== Metabolites of dog blood serum (positive-ion LC-MS/MS), unsupplemented controls ==

Serum from domestic dogs given no folic acid supplement was analysed as the control arm of a folic acid supplementation study. Untargeted reversed-phase liquid chromatography–tandem mass spectrometry in positive ion mode was used, which detects amino acids, quaternary amines, acylcarnitines and choline-containing phospholipids well.

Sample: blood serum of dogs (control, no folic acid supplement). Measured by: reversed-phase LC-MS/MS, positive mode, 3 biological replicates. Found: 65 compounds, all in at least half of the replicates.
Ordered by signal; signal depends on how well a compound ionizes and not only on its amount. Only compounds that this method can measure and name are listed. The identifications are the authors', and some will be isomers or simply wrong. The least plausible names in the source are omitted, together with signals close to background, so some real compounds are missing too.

1. Betaine
2. Carnitine
3. Proline
4. LPC 16:0
5. LPC 18:2
6. Creatinine
7. LPC 18:0
8. Creatine
9. LPC 18:1
10. Glycerophosphocholine
11. PC 16:0_18:2
12. PC 18:0_20:4
13. Arginine
14. Glutamine
15. CAR 2:0
16. SM 34:1;O2
17. PC 18:0_18:2
18. Valine
19. Tryptophan
20. LPC 14:0
21. Tyrosine
22. ADMA
23. Trimethylamine N-oxide
24. Methionine
25. Nicotinamide
26. Histidine
27. N6,N6,N6-Trimethyllysine
28. Isoleucine
29. PC P-18:0/20:4
30. PC 18:0_22:6
31. LPC 17:0
32. SM 18:1;O2/18:1
33. CAR 5:0
34. PC 16:0_22:6
35. LPC O-16:0
36. LPC 15:0
37. Pipecolic acid
38. N-Methylhistidine
39. PC O-16:0/20:4
40. LPC 18:3
41. Isobutyrylcarnitine
42. Imidazoleacetic acid
43. Cer 18:0;O2/18:0
44. 3-Methylhistidine
45. LPC P-16:0
46. CAR 3:0
47. LPE 16:0
48. Glutamic acid
49. Kynurenine
50. Ergothioneine
51. Methionine sulfoxide
52. Asparagine
53. Pyroglutamic acid
54. Cytidine
55. 4-Guanidinobutanoic acid
56. PC O-16:0/18:1
57. 1-Methyladenosine
58. Guanine
59. S1P d18:1
60. CAR 14:0
61. gamma-Glu-Leu
62. CAR 6:0
63. 5'-Methylthioadenosine
64. Anserine
65. Sphingosine

Betaine and carnitine lead, followed by proline, lysophosphatidylcholines and creatinine. Intact phosphatidylcholines and sphingomyelin reflect circulating lipoproteins. Diet-linked compounds such as trimethylamine N-oxide and ergothioneine are also present.